**Metabolites detected in yak (Bos grunniens) rumen fluid by negative-mode LC-MS**

Rumen fluid was collected by oral stomach tube from yaks fed diets of three different energy levels, and metabolites were profiled by untargeted reverse-phase liquid chromatography with tandem mass spectrometry in negative ion mode. The rumen is a fermentation chamber where a dense microbial community breaks down plant material. Its fluid therefore holds feed-derived compounds, microbial products and host secretions together. Names from all diets are pooled here as a single list without amounts.

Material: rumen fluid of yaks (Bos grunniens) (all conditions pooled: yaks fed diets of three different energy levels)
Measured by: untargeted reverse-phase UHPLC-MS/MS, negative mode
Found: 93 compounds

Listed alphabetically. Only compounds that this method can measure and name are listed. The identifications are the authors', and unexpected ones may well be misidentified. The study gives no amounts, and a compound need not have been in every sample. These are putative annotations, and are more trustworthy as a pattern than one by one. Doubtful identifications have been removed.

2-Hydroxy-3-methylpentanoic acid; 2-Hydroxyglutaric acid; 2-Hydroxyisocaproic acid; 3-Aminoisobutyric acid; 3-Hydroxybenzoic acid; 3-Ureidopropionic acid; 4-Ethylphenol; 4-Hydroxycinnamic acid; 4-Hydroxyphenylacetic acid; 4-Hydroxyphenyllactic acid.
4-Pyridoxic acid; Acetylglycine; Adenine; Adenosine; Alanine; Asn-Val; Asp-Leu; Asp-Phe; Aspartic acid; Azelaic acid.
Catechol; Citric acid; Deoxycholic acid; Deoxyguanosine; Deoxyinosine; Deoxyuridine; Enterolactone; FA 18:2;O; Ferulic acid; Gln-Val.
Glu-Glu; Glu-Ile; Glu-Val; Glucose; Glutamic acid; Glutaric acid; Gly-Ile; Glyceric acid; Glycerol 3-phosphate; GMP.
Hexuronic acid; Hypoxanthine; Imidazolepropionic acid; Indolelactic acid; Inosine; Isobutyrylglycine; Kynurenic acid; Leu-Glu; Leu-Gly; Leu-Pro.
Leucine; LPC 18:2; LPE 14:0; LPE 15:0; LPE 16:0; LPE 16:1; LPE 17:0; LPE 18:0; LPE 18:1; LPE 18:2.
LPE 18:3; Malic acid; Methylmalonic acid; Methylsuccinic acid; MG 18:0; Muramic acid; N-Acetylalanine; N-Acetylglutamic acid; N-Acetylleucine; N-Acetylmethionine.
N-Acetylornithine; N-Acetylphenylalanine; N-Acetylvaline; Nicotinic acid; PE 34:2; Phenylalanine; Phenyllactic acid; Pheophorbide A; Phosphate; Pro-Thr.
Protocatechuic acid; Ser-Pro; Suberic acid; Succinic acid; Threonine; Thymidine; Tryptophan; UMP; Uric acid; Uridine.
Vanillic acid; Xanthine; Xanthosine.

Many names are plant-derived phenolic acids such as ferulic, vanillic, protocatechuic and 4-hydroxycinnamic acid, together with the chlorophyll breakdown product pheophorbide A and the microbial lignan metabolite enterolactone. Bacterial signatures include muramic acid from cell walls and odd-chain lysophosphatidylethanolamines (LPE 15:0 and 17:0). Nucleosides and bases such as xanthine, hypoxanthine, inosine and uridine reflect nucleic acid turnover.